## Serum metabolites of specific pathogen-free C57BL/6 mice (negative-ion LC-MS)

This is serum from C57BL/6 laboratory mice kept under specific pathogen-free conditions, the control group in a study that co-housed lab mice with pet store mice. Small molecules were surveyed by untargeted reverse-phase liquid chromatography with tandem mass spectrometry in negative ion mode. Intensities in untargeted surveys depend on how well each compound ionizes, so ranks across different compounds are only approximate.

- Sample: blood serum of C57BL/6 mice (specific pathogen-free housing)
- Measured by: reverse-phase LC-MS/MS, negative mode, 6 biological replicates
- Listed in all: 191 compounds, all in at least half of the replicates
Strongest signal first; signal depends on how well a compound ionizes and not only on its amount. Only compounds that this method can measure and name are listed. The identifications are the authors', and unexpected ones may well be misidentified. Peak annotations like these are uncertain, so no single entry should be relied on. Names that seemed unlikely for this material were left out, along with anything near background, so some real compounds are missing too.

rank	name
1	LPE 20:4
2	LPE 22:6
3	LPC 18:2
4	12-HETE
5	Taurocholic acid
6	LPE 16:0
7	Citric acid
8	LPE 18:0
9	Phenylalanine
10	LPE 18:2
11	Tauro-beta-muricholic acid
12	Lactic acid
13	2-Oxoadipic acid
14	Uric acid
15	LPE 20:3
16	LPE 18:1
17	Indole-3-propionic acid
18	S1P
19	Erythritol
20	alpha-Muricholic acid
21	Leucine
22	12,13-DiHOME
23	Taurochenodeoxycholic acid
24	Tryptophan
25	Hippuric acid
26	Ketoleucine
27	Taurohyodeoxycholic acid
28	Daidzein
29	Isocitric acid
30	Leu-Val
31	Pantothenic acid
32	Asparagine
33	Cholic acid
34	LPC 14:0
35	gamma-Muricholic acid
36	Glu-Leu
37	3-Methoxy-4-hydroxyphenylglycol sulfate
38	Glucose
39	Indolelactic acid
40	Thymidine
41	Palmitic acid
42	p-Cresol sulfate
43	Phosphate
44	LPI 18:0
45	PI 16:0_18:1
46	LPE 22:5
47	Hyodeoxycholic acid
48	Glutamine
49	N-Acetyltryptophan
50	Hydrocinnamic acid
51	Cholesterol sulfate
52	Tetradecanedioic acid
53	Hydroxyphenyllactic acid
54	Leu-Leu
55	PE 18:0_20:4
56	Uridine
57	2-Hydroxy-3-methylbutyric acid
58	Hexanoylglycine
59	3-Hydroxydecanoic acid
60	FA 20:4
61	Glu-Phe
62	Xanthosine
63	3-Hydroxymyristic acid
64	LPC 15:0
65	Glu-Tyr
66	Taurine
67	Hexadecanedioic acid
68	UMP
69	N-Acetylphenylalanine
70	Equol
71	Lauric acid
72	Phenyllactic acid
73	FA 18:1
74	Arachidic acid
75	PC 18:0_22:4
76	FA 18:2
77	N-Acetylleucine
78	Suberic acid
79	Desaminotyrosine
80	Deoxycholic acid
81	3-Hydroxydodecanoic acid
82	Thyroxine
83	3-Methyl-2-oxobutanoic acid
84	Xanthine
85	9,10-DiHOME
86	2-Hydroxyisocaproic acid
87	Bilirubin
88	Lysine
89	Chenodeoxycholic acid
90	LPC 18:0
91	Cer 18:0;O3/18:0
92	Glycerophosphocholine
93	13-HODE
94	LPC 16:0
95	Phenylacetylglycine
96	Deoxyuridine
97	Undecanedioic acid
98	N-Acetylmethionine
99	Tauroursodeoxycholic acid
100	Isovalerylglycine
101	gamma-Linolenic acid
102	Docosahexaenoic acid
103	FA 20:3
104	Palmitoylethanolamide
105	Pyroglutamic acid
106	Succinic acid
107	Allantoin
108	Glu-Val
109	Thymine
110	Isobutyrylglycine
111	PE P-18:0/22:4
112	Pseudouridine
113	Pyridoxal 5'-phosphate
114	LPC 18:1
115	N-Acetylglutamic acid
116	EPA
117	N-Acetyltyrosine
118	FA 20:2
119	Ethylmalonic acid
120	4-Pyridoxic acid
121	5-Hydroxyindoleacetic acid
122	Adrenic acid
123	Indole-3-acetic acid
124	LPA 16:0
125	FA 22:5
126	Fructose 6-phosphate
127	Capric acid
128	Malic acid
129	4-Hydroxycinnamic acid
130	Daidzein 4'-O-glucuronide
131	Ornithine
132	Citrulline
133	Glutaric acid
134	Kynurenine
135	PE P-16:0/22:6
136	Vaccenic acid
137	3-Hydroxyanthranilic acid
138	Indoxyl sulfate
139	PI 16:0_18:0
140	3,7-Dihydroxy-12-oxocholanoic acid
141	Taurodeoxycholic acid
142	PC 16:0_22:6
143	Orotic acid
144	4-Hydroxyphenylpyruvic acid
145	Biotin
146	Ursodeoxycholic acid
147	LPA 18:1
148	Phenylpyruvic acid
149	5'-Methylthioadenosine
150	Xanthurenic acid
151	3-Hydroxybenzoic acid
152	3,4-Dihydroxyphenylacetic acid
153	3-(3-Hydroxyphenyl)propanoic acid
154	LPA 18:2
155	2-Aminoadipic acid
156	Pantoic acid
157	2-Oxoglutaric acid
158	Phenol
159	CAR 2:0
160	FA 16:1
161	PC 16:0_20:4
162	CAR 16:0
163	4-Hydroxybenzoic acid
164	1-Methyladenosine
165	Phenylacetic acid
166	Glutathione
167	Cysteine
168	Indole-3-carboxylic acid
169	Dihydrodaidzein
170	Alanine
171	PE P-18:0/20:4
172	Tyrosine
173	Fucose
174	MG 16:0
175	Genistein
176	Taurohyocholic acid
177	Suberylglycine
178	Proline
179	Biliverdin
180	PC 15:0_18:2
181	Inosine
182	IMP
183	Serine
184	Pentadecanoic acid
185	Cystine
186	Glutamic acid
187	Deoxyguanosine
188	Formic acid
189	LPC P-16:0
190	Heptadecanoic acid
191	LPA 18:0

Polyunsaturated lysophosphatidylethanolamines (LPE 20:4, LPE 22:6) and LPC 18:2 head the list. The mouse-specific tauro-beta-muricholic and alpha-muricholic acids sit among the more intense bile acids, next to taurocholic acid. Microbial metabolites such as indole-3-propionic acid and hippuric acid are detected, and 12-HETE may partly come from platelets during clotting.